## Stool metabolites of Malian children who later resisted febrile malaria (rows 1–373 of 747)

Stool was collected before the malaria season from children aged 6 to 10 in a village cohort in Mali. These children were classed as resistant because Plasmodium falciparum infection was detected during the following season, by monthly PCR on blood spots or by microscopy, without their developing febrile malaria. The small molecules in the stool were surveyed by untargeted liquid chromatography–tandem mass spectrometry and matched against a library of authentic standards. Stool metabolites come from the diet, from the host and from the gut microbiota.

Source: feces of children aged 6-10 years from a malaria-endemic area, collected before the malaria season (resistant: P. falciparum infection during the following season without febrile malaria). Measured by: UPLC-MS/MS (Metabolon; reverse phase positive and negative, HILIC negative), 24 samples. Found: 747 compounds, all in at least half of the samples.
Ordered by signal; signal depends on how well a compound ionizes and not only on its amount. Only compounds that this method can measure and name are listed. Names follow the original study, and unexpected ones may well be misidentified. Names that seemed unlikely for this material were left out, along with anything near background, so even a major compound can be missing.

Palmitic acid; Stearic acid; Oleic acid or Vaccenic acid; Linoleic acid; Butyric acid or Isobutyric acid; Pentadecanoic acid; Leucine; Lithocholic acid; Glutamic acid; Deoxycholic acid; Isoleucine; Arachidic acid; Tricarballylic acid; Phenylalanine; Valine; Alanine; Lysine; 2-Hydroxypalmitic acid; Proline.
Myristic acid; Palmitoleic acid; Glucose; Nicotinic acid; 5-Aminopentanoic acid; Citrulline; N-Methylproline; Phosphate; Methionine; FA 20:1; Aspartic acid; Heptadecanoic acid; Threonine; FA 18:3; Deoxycarnitine; Valeric acid; 5-Aminovaleric acid betaine; 13-HODE or 9-HODE; 2-Piperidone.
Tyrosine; Pantothenic acid; Hydrocinnamic acid; Choline; Xanthine; Succinic acid; Pipecolic acid; Serine; Methylsuccinic acid; N-Acetylglucosamine or N-Acetylgalactosamine; 2-Hydroxynervonic acid (tentative); Uracil; Uridine; MG 18:2; Arginine; N-Acetylmuramic acid; Isovaleric acid; Galacturonic acid; Erythronic acid (tentative).
Tryptophan; Maltose; Malic acid; Caproic acid; 2-Hydroxybehenic acid; N,N-Dimethylalanine; Glutaric acid; Glutamine; Methionine sulfoxide; Imidazolepropionic acid; 4-Pyridoxic acid; Thymidine; 2-Hydroxystearic acid; Sulfate (tentative); Arachidonic acid; 2-Hydroxyeicosanoic acid (tentative); N1-Acetylspermidine or N8-Acetylspermidine; Caprylic acid; Inosine.
Glycine; Adenine; Enterolactone; Guanine; Ornithine; Lauric acid; Nicotinic acid riboside; DG 18:2_18:2 (tentative); N1,N8-Diacetylspermidine (tentative); FA 20:2; Sphinganine; FA 17:1; Nonadecanoic acid; Ala-Pro; alpha-Tocopherol; LPG 16:0 (tentative); FA 22:1; Oxalic acid; Ribose.
2-Hydroxy-3-methylbutyric acid; Carotene diol; Deoxyuridine; Lactobacillic acid; Pyridoxamine; LPE 16:0; 12,13-DiHOME; Glycerol; 9,10-DiHOME; beta-Alanine; Urocanic acid; FA 20:3; Indole-3-propionic acid; 2,3-Dihydroxy-2-methylbutanoic acid; Hypoxanthine; Deoxyinosine; Sphingosine; Pi-Methylimidazoleacetic acid; Norvaline.
Adenosine; Dehydrolithocholic acid; Ursodeoxycholic acid; Phenylacetic acid; Cholest-4-en-3-one; Isocaproic acid; N-Acetylglutamic acid; Guanosine; Cer 18:1;O2/16:0; Azelaic acid; DG 18:1_18:2; Oxindole-3-acetic acid; Gluconic acid; N-Acetylaspartic acid; Threonic acid; Glycerophosphoethanolamine; Gly-Pro; Diaminopimelic acid; Stachydrine.
FA 16:2; Cytidine; Cholesterol sulfate; Glyceric acid; Orotic acid; Gly-Val; Pheophorbide A; Glycerophosphoglycerol; FA 22:4; Deoxyadenosine; N-Acetylputrescine; Val-Leu; Benzoic acid; Thymine; N-Carbamoylputrescine; Docosahexaenoic acid; MG 18:1; Deoxyguanosine; N,N-Dimethyl-5-aminovaleric acid.
Quinic acid; Methylmalonic acid; 2-Hydroxydecanedioic acid; 2-Hydroxyoleic acid; Glucuronic acid; 7-Methylguanine; Phytosphingosine; FA 14:1; Arabinose; 3-(3-Hydroxyphenyl)propanoic acid; 12-Ketolithocholic acid; Cholic acid; 3-Hydroxystearic acid; Adipic acid; Cer 18:0;O2/16:0; FAHFA 18:2/18:0 (tentative); Betaine; Dihydrouridine; Xylose.
Heptanoic acid; 3-Hydroxyoleic acid (tentative); N-Acetylneuraminic acid; Cer 18:0;O3/16:0; 3-Hydroxymargaric acid; 3-Hydroxy-3-methylglutaric acid; Pyroglutamic acid; gamma-Tocopherol or beta-Tocopherol; 12alpha-Hydroxy-3-oxo-5beta-cholanoic acid; FA 22:5; Trigonelline; Tyramine; Malonic acid; Gly-Leu; Suberic acid; Piperidine; Sphingadienine; FA 22:2; Glycerol 3-phosphate.
Stigmastadienone; N-Methylpipecolic acid; FAHFA 18:1/18:0;O; gamma-Glu-Leu; 4-Hydroxycyclohexylcarboxylic acid; Putrescine; trans-4-Hydroxyproline; Leu-Ala; MGMG 16:0 (tentative); Cytosine; Fructoselysine; Deoxycytidine; LPG 18:1 (tentative); N-Methylalanine; Stearoyl ethanolamide; N2-Acetylornithine; Octadecanedioic acid; Arabonic acid or Xylonic acid; Carnitine.
N6-(1-Carboxyethyl)lysine; 2-Hydroxybutyric acid or 2-Hydroxyisobutyric acid; 5-Methyluridine; N-Acetylcadaverine; Thiamine; Sedoheptulose; FA 19:1; 1-Deoxysphinganine; Linoleoyl ethanolamide; Ile-Gly; ADMA or SDMA; Histidine; N-Acetylmethionine; 2-Hydroxyisocaproic acid; N-Acetylphenylalanine; Isoursodeoxycholic acid; N-Butyrylphenylalanine; LPI 16:0; Gly-Ile.
LPS 16:0 (tentative); Kynurenic acid; N6,N6,N6-Trimethyllysine; Ala-Leu; Dimethylglycine; Undecanoic acid; Sebacic acid; LPC 16:0; Cholesterol; N1,N12-Diacetylspermine; N-Butyryllysine; Taurine; LPS 18:0 (tentative); Undecanedioic acid; N-Butyrylleucine; LPE 18:0; N-Acetylthreonine; beta-Cryptoxanthin; LPG 18:0.
Dihydrocaffeic acid; 3-Methylglutaric acid or 2-Methylglutaric acid; Sarcosine; 4-Hydroxyphenyllactic acid; DG 16:0_18:2 (tentative); Leu-Gly; Dodecanedioic acid; 3-Aminoisobutyric acid; Gentisic acid; Nicotinamide riboside; Pyridoxal; Ribonic acid; Fumaric acid; 3-Hydroxysuberic acid; Nicotianamine; 3-Ureidopropionic acid; Glu-Glu; Formiminoglutamic acid; Oleoyl ethanolamide.
Oleanolic acid; 2',3'-Cyclic UMP; Pseudouridine; N-Acetylalanine; MG 15:0; 2-Hydroxyadipic acid; Lys-Leu; LPE 17:0 (tentative); myo-Inositol; 3-Hydroxyisovalerylcarnitine; Calystegine A3; Levulinic acid; Cer 18:0;O2/18:0 (tentative); Val-Gly; 2-Hydroxy-3-methylpentanoic acid; Fucose; LPE P-16:0 (tentative); Lactic acid; Octadecenedioic acid.
Maltotriose; Trimethylamine N-oxide; EPA; Butyrylputrescine or Isobutyrylputrescine; beta-Sitosterol; Asparagine; Hexadecanedioic acid; Pimelic acid; 3beta-Hydroxy-5-cholenoic acid; Glycochenodeoxycholic acid; Lyxonic acid; 6-Oxolithocholic acid; N-Propionylmethionine; Argininic acid (tentative); Cer 18:1;O2/16:0;OH; Citric acid; Cer 18:1;O2/18:0 (tentative); Dihydroferulic acid; LPI 18:0.
Pantoic acid; DG 18:2_18:3 (tentative); 1-Methyladenine; Oxindole; 3-Carboxyadipic acid; Riboflavin; Ferulic acid; Lanosterol; PE 16:0_18:1; 4-Guanidinobutanoic acid; Palmitoylethanolamide; N-Acetylarginine; Imidazolelactic acid; PC 16:0_18:1; Glycerophosphocholine; N-Acetylhistidine; N-Butyrylisoleucine; 2-Methylcitric acid or Homocitric acid; Lys-Ala.
2-Hydroxymyristic acid; Histamine; DG 18:1_18:1 (tentative); Sucrose; 1-Methylxanthine; N-Acetylisoputreanine; 25-Hydroxycholesterol sulfate; N-Acetylserine; Xanthosine; N-Acetyltyrosine; N5-Acetylornithine; Cer 18:1;O2/18:1 (tentative); Spermidine; N-Acetylmethionine sulfoxide; Ethylmalonic acid; Cysteine; N6,N6-Dimethyllysine; Pentonic acid (tentative); Mannitol or Sorbitol.
Erythrose; Creatinine; Sulfolithocholylglycine (tentative); Cerebronic acid (tentative); Digalactosylglycerol (tentative); 3-Hydroxyadipic acid; 4-(Methylamino)butanoic acid; Homoserine; N-Acetylleucine; Thr-Phe; Pro-Pro; Phenyllactic acid; Creatine; Indole-3-acetic acid; Indolelactic acid; 1-Methyl-4-imidazoleacetic acid; N2-Acetyllysine; LPC 18:0; Tryptamine.
Indole-3-carboxaldehyde; Glycerophosphoserine (tentative); N-Acetylproline; LPE 18:1; 5-Hydroxyhexanoic acid; N-Acetylisoleucine; Phe-Gly; Cyclo(Gly-Pro); Mannose; Glycocholic acid; Tridecenedioic acid (tentative); SM 34:1;O2.

Long-chain fatty acids lead the list: palmitic, stearic, oleic or vaccenic, and linoleic acid. Microbial products rank high too, including butyric acid, the odd-chain pentadecanoic acid and the secondary bile acids lithocholic and deoxycholic acid, which gut bacteria make from primary bile acids. Free amino acids such as leucine, glutamic acid, isoleucine and valine rank at similar levels.